## Glu-Phe

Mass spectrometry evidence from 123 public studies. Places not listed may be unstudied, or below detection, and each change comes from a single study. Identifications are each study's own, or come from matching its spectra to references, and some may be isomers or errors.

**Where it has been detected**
  feces (Mus musculus): 11 studies
  blood serum (Mus musculus): 10 studies
  blood plasma (Homo sapiens): 7 studies
  feces (Homo sapiens): 7 studies
  cecal contents (Mus musculus): 5 studies
  colon contents (Mus musculus): 4 studies
  rumen fluid (Bos taurus): 2 studies
  cecal contents (Gallus gallus): 2 studies
  blood serum (Homo sapiens): 2 studies
  liver (Mus musculus): 2 studies
  colon (Mus musculus): 2 studies
  blood serum (Ovis aries): 2 studies
  cecal contents (Rattus norvegicus): 2 studies
  blood serum (Rattus norvegicus): 2 studies
  intestinal contents (Acrossocheilus fasciatus): 1 study
  skin (Anas platyrhynchos): 1 study
  liver (Aquarana catesbeiana): 1 study
  whole plant (Arabidopsis thaliana): 1 study
  polyp (Aurelia coerulea): 1 study
  polyp (Aurelia coerulea with Bacillus paramycoides): 1 study
  fruiting body (Auricularia heimuer): 1 study
  cultured cells (Bacillus siamensis): 1 study
  rumen fluid (Bos grunniens): 1 study
  jejunum (Bos grunniens): 1 study
  jejunum (Bos grunniens with Escherichia coli): 1 study
  jejunum (Bos grunniens with Escherichia coli with Pediococcus pentosaceus): 1 study
  liver (Bos taurus): 1 study
  rectal contents (Bos taurus): 1 study
  feces (Bos taurus): 1 study
  leaf (Camellia sinensis): 1 study
  rumen fluid (Capra hircus): 1 study
  cultured cells (Chromochloris zofingiensis): 1 study
  pistil (Clematis): 1 study
  CHO cells (Cricetulus griseus): 1 study
  intestine (Ctenopharyngodon idella): 1 study
  mycelium (Diaporthe nobilis with Bacillus velezensis): 1 study
  bulbil (Dioscorea polystachya): 1 study
  hepatopancreas (Eriocheir sinensis): 1 study
  cultured cells (Escherichia coli): 1 study
  jejunal contents (Gallus gallus): 1 study
  subcutaneous adipose tissue (Gallus gallus domesticus): 1 study
  seed (Glycine max): 1 study
  leaf (Glycine max): 1 study
  root (Glycine max): 1 study
  stem (Glycine max): 1 study
  cultured cells (Hannaella zeae): 1 study
  T47D cells (Homo sapiens): 1 study
  colorectal tumor (Homo sapiens): 1 study
  HepG2 cells (Homo sapiens): 1 study
  HCT116 cells (Homo sapiens): 1 study
  bronchoalveolar lavage fluid (Homo sapiens): 1 study
  HK-2 cells (Homo sapiens): 1 study
  saliva (Homo sapiens): 1 study
  breast milk (Homo sapiens): 1 study
  Hep3B cells (Homo sapiens): 1 study
  A2780/DDP cells (Homo sapiens): 1 study
  synovial fluid (Homo sapiens): 1 study
  hemolymph (Macrobrachium rosenbergii): 1 study
  feces (Manis javanica with Manis pentadactyla): 1 study
  intestinal contents (Mus musculus): 1 study
  hepatocellular carcinoma (Mus musculus): 1 study
  KPC cells (Mus musculus): 1 study
  feces (Mus musculus with Saccharomyces boulardii): 1 study
  colonic contents (Mus musculus): 1 study
  gut contents (Mus musculus): 1 study
  kidney (Mus musculus): 1 study
  seedling shoot (Oryza sativa): 1 study
  mycelium (Penicillium italicum): 1 study
  flower (Piper sarmentosum): 1 study
  fruit (Piper sarmentosum): 1 study
  root (Piper sarmentosum): 1 study
  stem (Piper sarmentosum): 1 study
  hemolymph (Plagiodera versicolora): 1 study
  cultured cells (Raphidocelis subcapitata): 1 study
  esophagus (Rattus norvegicus): 1 study
  blood plasma (Rattus norvegicus): 1 study
  feces (Rhinolophus ferrumequinum): 1 study
  intestinal contents (Siniperca chuatsi): 1 study
  shoot (Solanum tuberosum): 1 study
  biceps femoris muscle (Sus scrofa): 1 study
  jejunum (Sus scrofa): 1 study
  anther (Triticum aestivum with Fusarium graminearum): 1 study
  leaf (Triticum aestivum): 1 study
  mycelium (Verticillium dahliae): 1 study
  fermented mung bean sour liquid (microbial community with Vigna radiata): 1 study

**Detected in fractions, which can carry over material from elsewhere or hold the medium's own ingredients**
  cultured cells, culture medium (Akkermansia muciniphila): 1 study
  cultured cells, culture medium (Enterococcus faecium): 1 study
  Caco-2 cells, culture medium (Homo sapiens): 1 study
  cultured cells, culture medium (Myxococcus xanthus): 1 study
  cultured cells, culture medium (Pseudarthrobacter oxydans): 1 study
  synthetic bacterial community culture, culture medium (microbial community): 1 study

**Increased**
  high-fat diet vs normal chow, both under normal light/dark cycle [cecal contents of male C57BL/6J mice]: 4.2× (n=6)
  LPS+OVA airway inflammation vs PBS control, females [caecal contents of juvenile BALB/c mice]: 2.5× (n=5)
  sertraline 1960 µg/L (24 h) vs DMSO solvent control [cultured cells of the green microalga Raphidocelis subcapitata]: 4.5× (n=5)
  sertraline 4900 µg/L (24 h) vs DMSO solvent control [cultured cells of the green microalga Raphidocelis subcapitata]: 14× (n=4)
  FCCP (2 h) vs DMSO vehicle [human Hep-G2 hepatoblastoma cells]: 2× (n=4)
  menadione (2 h) vs DMSO vehicle [human Hep-G2 hepatoblastoma cells]: 2.4× (n=4)
  mevastatin (2 h) vs DMSO vehicle [human Hep-G2 hepatoblastoma cells]: 2.1× (n=4)
  antimycin A (2 h) vs DMSO vehicle [human Hep-G2 hepatoblastoma cells]: 5.5× (n=4)
  high-protein low-oil substitution line vs Suinong14 [seeds of Glycine max at late maturity (100 days)]: 10× (n=6)

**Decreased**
  cisplatin (10 µM, 24 h) vs control [cisplatin-resistant human A2780/DDP ovarian cancer cells]: 1.8× (n=3)
  expansion stage (115 days) vs initiation stage (70 days) [bulbils of field-grown Tiegun yam (Dioscorea polystachya)]: 2.9× (n=6)
  24 h vs 1 h of fermentation [mung bean sour liquid, a traditionally fermented food]: 2.2× (n=6)
  3-bromopyruvate (2 h) vs water vehicle [human Hep-G2 hepatoblastoma cells]: 2.4× (n=4)